Gly-Arg

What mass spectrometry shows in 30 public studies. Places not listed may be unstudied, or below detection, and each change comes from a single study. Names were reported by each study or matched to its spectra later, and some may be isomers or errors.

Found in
  liver (Mus musculus): 4 studies
  feces (Homo sapiens): 2 studies
  intestinal contents (Larimichthys crocea): 2 studies
  feces (Mus musculus): 2 studies
  intestinal contents (Acrossocheilus fasciatus): 1 study
  whole body (Anopheles coluzzii with Plasmodium falciparum): 1 study
  midgut (Bombyx mori): 1 study
  hindgut (Cyprinus carpio): 1 study
  hindgut (Cyprinus carpio with Aeromonas hydrophila): 1 study
  intestinal contents (Cyprinus carpio): 1 study
  gut (Eisenia fetida): 1 study
  liver (Eleutheronema tetradactylum): 1 study
  cecal contents (Gallus gallus): 1 study
  jejunal contents (Gallus gallus): 1 study
  saliva (Homo sapiens): 1 study
  left atrial appendage (Homo sapiens): 1 study
  semen (Homo sapiens): 1 study
  cultured cells (Komagataella phaffii): 1 study
  intestinal contents (Mus musculus): 1 study
  intestinal contents (Mus musculus with Escherichia coli): 1 study
  colon contents (Mus musculus): 1 study
  cultured cells (Proteus mirabilis): 1 study
  root (Prunus mume with Prunus persica): 1 study
  root (Prunus mume): 1 study
  intestine (Seriola dumerili): 1 study
  intestinal contents (Siniperca chuatsi): 1 study

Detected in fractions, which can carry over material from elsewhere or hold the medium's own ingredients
  Caco-2 cells, culture medium (Homo sapiens): 1 study
  synthetic bacterial community culture, culture medium (microbial community): 1 study